Title: TG 16:0_18:0_20:1

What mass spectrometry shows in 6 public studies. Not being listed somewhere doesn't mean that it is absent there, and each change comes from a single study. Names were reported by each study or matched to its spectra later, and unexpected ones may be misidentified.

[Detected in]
• kidney marrow (Danio rerio)  1 study
• PANC-1 cells (Homo sapiens)  1 study
• milk (Mus musculus)  1 study
• liver (Mus musculus)  1 study
• brain (Mus musculus)  1 study
• testis (Mus musculus)  1 study
• backfat (Sus scrofa)  1 study